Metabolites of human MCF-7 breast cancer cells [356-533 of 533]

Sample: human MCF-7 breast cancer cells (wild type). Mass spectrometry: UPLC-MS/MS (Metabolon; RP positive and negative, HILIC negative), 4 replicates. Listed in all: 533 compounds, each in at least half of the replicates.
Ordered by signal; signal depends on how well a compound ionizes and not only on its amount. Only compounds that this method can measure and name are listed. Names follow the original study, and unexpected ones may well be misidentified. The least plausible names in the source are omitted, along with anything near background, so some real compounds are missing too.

| Rank | Name | Seen in |
| --- | --- | --- |
| 356 | 3-Hydroxystearic acid | 4/4 |
| 357 | N-Formylmethionine | 4/4 |
| 358 | LPI 16:0 | 4/4 |
| 359 | Erythritol | 4/4 |
| 360 | Methyl phosphate | 4/4 |
| 361 | Gly-Leu | 4/4 |
| 362 | Phe-Gly | 4/4 |
| 363 | ADP | 4/4 |
| 364 | PE 16:0_18:0 (tentative) | 3/4 |
| 365 | Methylmalonic acid | 4/4 |
| 366 | SM 33:2;O2 (tentative) | 4/4 |
| 367 | LPG 18:1 (tentative) | 4/4 |
| 368 | CAR 20:1 (tentative) | 4/4 |
| 369 | Pro-Hyp | 4/4 |
| 370 | FA 18:3 | 4/4 |
| 371 | 1-Methyladenosine | 4/4 |
| 372 | Ribose | 4/4 |
| 373 | SM 18:1;O2/18:1 or SM 18:2;O2/18:0 | 4/4 |
| 374 | CAR 16:0;OH | 4/4 |
| 375 | Carboxyethyl-GABA | 4/4 |
| 376 | gamma-Glu-Gly | 4/4 |
| 377 | Nonadecanoic acid | 4/4 |
| 378 | Fructose | 4/4 |
| 379 | Palmitoylethanolamide | 4/4 |
| 380 | SPB 16:1;O2 (tentative) | 4/4 |
| 381 | Stearoyl ethanolamide | 4/4 |
| 382 | Methylsuccinic acid | 4/4 |
| 383 | Cer 18:1;O2/16:0;OH | 4/4 |
| 384 | CAR 6:0;DC | 4/4 |
| 385 | 3-Hydroxybutyric acid | 4/4 |
| 386 | CAR 22:1 (tentative) | 4/4 |
| 387 | Homocysteine | 4/4 |
| 388 | CAR 17:0 (tentative) | 4/4 |
| 389 | alpha-Tocopherol | 4/4 |
| 390 | CAR 12:0 | 4/4 |
| 391 | Dephospho-CoA | 4/4 |
| 392 | Pantetheine | 4/4 |
| 393 | 2'-O-Methylcytidine | 4/4 |
| 394 | 3-Methylhistidine | 4/4 |
| 395 | HexCer 18:1;O2/20:0 (tentative) | 4/4 |
| 396 | dCMP | 4/4 |
| 397 | HexCer 18:1;O2/23:1 or HexCer 17:1;O2/24:1 (tentative) | 4/4 |
| 398 | LPG 16:0 (tentative) | 4/4 |
| 399 | Benzoic acid | 4/4 |
| 400 | FAD | 4/4 |
| 401 | Deoxyguanosine | 4/4 |
| 402 | N-Acetylarginine | 4/4 |
| 403 | Hexose diphosphate | 4/4 |
| 404 | Val-Gly | 4/4 |
| 405 | PG 16:0_16:0 | 4/4 |
| 406 | 7-Methylguanine | 4/4 |
| 407 | LPC 16:0 (tentative) | 4/4 |
| 408 | 2-Hydroxystearic acid | 4/4 |
| 409 | Ribitol | 4/4 |
| 410 | PE 16:0_16:0 (tentative) | 4/4 |
| 411 | Aconitic acid | 4/4 |
| 412 | N-Acetylmethionine sulfoxide | 4/4 |
| 413 | Cer 18:1;O2/17:0 (tentative) | 4/4 |
| 414 | Phenyllactic acid | 4/4 |
| 415 | 6-Oxopiperidine-2-carboxylic acid | 4/4 |
| 416 | SM 18:2;O2/23:1 (tentative) | 4/4 |
| 417 | Tiglylcarnitine | 4/4 |
| 418 | Dihydroxyacetone phosphate | 4/4 |
| 419 | 1-Pyrroline-5-carboxylic acid | 4/4 |
| 420 | CAR 8:0 | 4/4 |
| 421 | LPE P-18:1 (tentative) | 4/4 |
| 422 | CAR 20:0 (tentative) | 4/4 |
| 423 | 2-Hydroxy-3-methylpentanoic acid | 4/4 |
| 424 | 2-Oxoarginine (tentative) | 4/4 |
| 425 | CAR 22:0 (tentative) | 4/4 |
| 426 | 2-Aminoadipic acid | 4/4 |
| 427 | N2,N2-Dimethylguanosine | 4/4 |
| 428 | Gly-Val | 4/4 |
| 429 | Xylulose 5-phosphate | 4/4 |
| 430 | Galactitol | 4/4 |
| 431 | N6-Acetyllysine | 4/4 |
| 432 | gamma-Glu-Met | 4/4 |
| 433 | CAR 20:4 | 4/4 |
| 434 | Thymidine | 4/4 |
| 435 | CAR 18:2 (tentative) | 4/4 |
| 436 | 5-Methyltetrahydrofolic acid | 4/4 |
| 437 | N-Acetylvaline | 4/4 |
| 438 | NADH | 4/4 |
| 439 | LPS 18:1 | 4/4 |
| 440 | Ribulonic acid or Xylulonic acid (tentative) | 4/4 |
| 441 | Cer 38:1;O2 (tentative) | 4/4 |
| 442 | 3-Dehydrosphinganine | 4/4 |
| 443 | N-Acetylglucosamine 1-phosphate | 4/4 |
| 444 | Ile-Gly | 4/4 |
| 445 | 3'-AMP | 4/4 |
| 446 | Palmitoleoyl ethanolamide (tentative) | 4/4 |
| 447 | Uric acid | 4/4 |
| 448 | Thymine | 4/4 |
| 449 | Phosphoenolpyruvic acid | 4/4 |
| 450 | DG 18:2_20:4 (tentative) | 4/4 |
| 451 | Pantetheine 4'-phosphate | 4/4 |
| 452 | Riboflavin | 4/4 |
| 453 | Ribulose 5-phosphate | 4/4 |
| 454 | NMN | 4/4 |
| 455 | Pyridoxal 5'-phosphate | 4/4 |
| 456 | 6-Phosphogluconic acid | 4/4 |
| 457 | Val-Leu | 4/4 |
| 458 | Bilirubin | 4/4 |
| 459 | Cholest-4-en-3-one | 4/4 |
| 460 | Dihydroorotic acid | 4/4 |
| 461 | 7-Dehydrocholesterol | 3/4 |
| 462 | 3-Methylglutaconic acid | 4/4 |
| 463 | LPE 20:4 (tentative) | 4/4 |
| 464 | Leu-Gly | 4/4 |
| 465 | Pyridoxamine 5'-phosphate | 4/4 |
| 466 | GDP-fucose | 4/4 |
| 467 | N-Acetylleucine | 4/4 |
| 468 | N6-Carbamoylthreonyladenosine | 4/4 |
| 469 | gamma-Glu-Phe | 4/4 |
| 470 | Nicotinamide riboside | 4/4 |
| 471 | 5-Hydroxyindoleacetic acid | 4/4 |
| 472 | LPS 16:0 (tentative) | 4/4 |
| 473 | dTDP | 4/4 |
| 474 | Formiminoglutamic acid | 4/4 |
| 475 | S-Lactoylglutathione | 4/4 |
| 476 | Dihydrobiopterin | 4/4 |
| 477 | N-Oleoyl taurine | 4/4 |
| 478 | Adenosine 2'-phosphate | 4/4 |
| 479 | CAR 20:2 (tentative) | 4/4 |
| 480 | 3-Methoxytyrosine | 4/4 |
| 481 | Propionyl-CoA | 4/4 |
| 482 | Leu-Gln (tentative) | 4/4 |
| 483 | 3-Hydroxydodecanoic acid | 4/4 |
| 484 | N-Acetylphenylalanine | 4/4 |
| 485 | Succinylcarnitine | 4/4 |
| 486 | Sedoheptulose | 3/4 |
| 487 | 7-Hydroxycholesterol | 4/4 |
| 488 | N6-Carboxymethyllysine | 4/4 |
| 489 | Phosphocreatine | 4/4 |
| 490 | Galactosylhydroxylysine | 4/4 |
| 491 | N-Acetylisoleucine | 4/4 |
| 492 | N-Palmitoyltaurine | 4/4 |
| 493 | CAR 22:4 (tentative) | 4/4 |
| 494 | 3-Hydroxyhexanoic acid | 4/4 |
| 495 | Phe-Ala | 4/4 |
| 496 | LPI 20:4 (tentative) | 4/4 |
| 497 | Butyryl-CoA or Isobutyryl-CoA | 4/4 |
| 498 | Cysteine-glutathione disulfide | 4/4 |
| 499 | ADP-ribose | 4/4 |
| 500 | CAR 3:0;DC | 4/4 |
| 501 | 2-Hydroxyadipic acid | 2/4 |
| 502 | CDP | 4/4 |
| 503 | Gly-Ile | 4/4 |
| 504 | 4-Hydroxyphenylpyruvic acid | 4/4 |
| 505 | gamma-Glu-Tyr | 4/4 |
| 506 | 4-Hydroxyglutamic acid | 4/4 |
| 507 | 2'-O-Methyluridine | 4/4 |
| 508 | N-Acetyltyrosine | 4/4 |
| 509 | LPG 18:0 | 4/4 |
| 510 | Tyr-Gly | 4/4 |
| 511 | Methylguanidine | 4/4 |
| 512 | SM 37:1;O2 (tentative) | 2/4 |
| 513 | FA 24:6 | 3/4 |
| 514 | Cysteic acid | 4/4 |
| 515 | Anandamide | 4/4 |
| 516 | Deoxyadenosine | 4/4 |
| 517 | Xanthosine | 4/4 |
| 518 | Ala-Leu | 4/4 |
| 519 | Palmitoylcholine | 4/4 |
| 520 | Oleoyl-CoA | 3/4 |
| 521 | Linoleoyl ethanolamide | 4/4 |
| 522 | 4-Pyridoxic acid | 4/4 |
| 523 | Thiamine pyrophosphate | 4/4 |
| 524 | N-Palmitoylglycine | 4/4 |
| 525 | Trp-Gly | 3/4 |
| 526 | N-Stearoyltaurine | 4/4 |
| 527 | 4-Hydroxynonenal glutathione | 4/4 |
| 528 | FMN | 4/4 |
| 529 | Myristoyl-CoA | 3/4 |
| 530 | 3-Methylcytidine | 2/4 |
| 531 | N-Glycolylneuraminic acid | 2/4 |
| 532 | Thr-Phe | 2/4 |
| 533 | dADP | 2/4 |